== Metabolites detected in feces of young and aged female Swiss Webster mice by untargeted LC-MS ==

Fecal pellets were collected from young (8 weeks) and aged (18 months) female Swiss Webster mice, either raised conventionally or germ-free. The conventionally raised mice were sampled again after two weeks of oral ciprofloxacin, metronidazole and vancomycin, which depletes the gut bacteria. Metabolites were extracted with cold aqueous methanol and surveyed by untargeted liquid chromatography–mass spectrometry. This list gathers the compounds named across all of these samples together.

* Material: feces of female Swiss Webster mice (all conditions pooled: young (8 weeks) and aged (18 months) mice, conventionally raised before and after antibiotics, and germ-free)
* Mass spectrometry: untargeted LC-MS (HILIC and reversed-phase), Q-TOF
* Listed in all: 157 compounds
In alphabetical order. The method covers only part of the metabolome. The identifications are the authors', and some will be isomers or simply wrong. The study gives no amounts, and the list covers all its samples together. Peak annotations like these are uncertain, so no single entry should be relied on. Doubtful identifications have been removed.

* 1-Methyladenosine
* 1-Methylnicotinamide
* 12,13-EpOME
* 13-OxoODE
* 4-Guanidinobutanoic acid
* 4-Hydroxyphenyllactic acid
* 4-Pyridoxic acid
* 5'-Methylthioadenosine
* 5-Aminovaleric acid betaine
* 5-Hydroxyindoleacetic acid
* 6''-Malonylgenistin
* 6''-O-Malonyldaidzin
* 9,10-DiHOME
* 9-OxoODE
* Aconitic acid
* Adenine
* Adenosine
* Allantoin
* alpha-Muricholic acid
* Aminovaleric acid
* Arginine
* Asp-Arg
* Asp-Glu
* Asp-Lys
* Asparagine
* Aspartic acid
* Azelaic acid
* Betaine
* Biliverdin
* CAR 10:0
* CAR 12:0
* CAR 14:0
* CAR 16:0
* CAR 18:1
* CAR 18:2
* CAR 2:0
* Carnitine
* Chenodeoxycholic acid
* Choline
* Ciprofloxacin
* Citric acid
* Citrulline
* Creatine
* Creatinine
* Cytidine
* Cytosine
* Daidzin
* Deoxyadenosine
* Deoxycarnitine
* Deoxycholic acid
* Deoxycytidine
* Deoxyguanosine
* Docosahexaenoic acid
* Enterolactone
* FA 18:1;O
* FA 18:2;O2
* Ferulic acid
* Fructose
* GABA
* Genistein
* Glu-Leu
* Glu-Phe (tentative)
* Glucosamine
* Glucuronic acid
* Glutamic acid
* Glutamine
* Glutaric acid
* Gly-Ile
* Gly-Leu
* Glycerophosphocholine
* Guanidoacetic acid
* Guanine
* Hercynine
* Hippuric acid
* Histamine
* Histidine
* Hypoxanthine
* Ile-Ile
* Ile-Pro
* Ile-Val
* Indole-3-carboxaldehyde
* Indolelactic acid
* Indoxyl sulfate
* Inosine
* Isoleucine
* Isovalerylcarnitine
* Isovalerylglycine
* Kynurenic acid
* Leu-Ala
* Leu-Leu
* LPC 16:0
* LPC 18:0
* LPC 18:1
* LPC 18:2
* LPE 16:0
* LPE 18:0
* LPE 18:1
* LPE 18:2
* Lysine
* Malic acid
* Methionine sulfoxide
* Metronidazole
* MG 18:2
* N-Acetylalanine
* N-Acetylaspartic acid
* N-Acetylglutamic acid
* N-Acetylputrescine
* N6,N6,N6-Trimethyllysine
* N6-Acetyllysine
* Nicotinamide
* Nicotinic acid
* Oleic acid
* Ornithine
* Palmitic acid
* Pantothenic acid
* Phe-Asp
* Phenethylamine
* Phenylacetylglycine
* Phenylalanine
* Phosphate
* Pipecolic acid
* Pro-Ala
* Pro-Gln
* Pro-Gly
* Pro-Hyp
* Pro-Leu
* Pro-Phe
* Pro-Thr
* Proline
* Pyridoxal
* Pyridoxamine
* Pyridoxine
* Ribose
* Ser-Leu
* Serine
* Spermidine
* Sphinganine
* Sphingosine
* Stearic acid
* Succinic acid
* Sucrose
* Taurine
* Taurocholic acid
* Thiamine
* Thr-Leu
* Threonine
* Thymine
* Tryptophan
* Tyr-Pro
* Tyrosine
* Urea
* Urobilin
* Urocanic acid
* Ursodeoxycholic acid
* Val-Leu
* Valine
* Xanthine

The list mixes host, dietary and microbial products. Host and microbial metabolism is represented by bile acids, including murine alpha-muricholic acid and the secondary bile acid deoxycholic acid, by the heme breakdown products biliverdin and urobilin, and by bacterial tryptophan and phenylalanine metabolites such as indolelactic acid, indoxyl sulfate and phenylacetylglycine. Soy isoflavones (daidzin, genistein and their malonyl conjugates) and the lignan-derived enterolactone come from plant chow. Ciprofloxacin and metronidazole appear because some samples were taken after antibiotic treatment, and germ-free and conventional mice were fed different chows.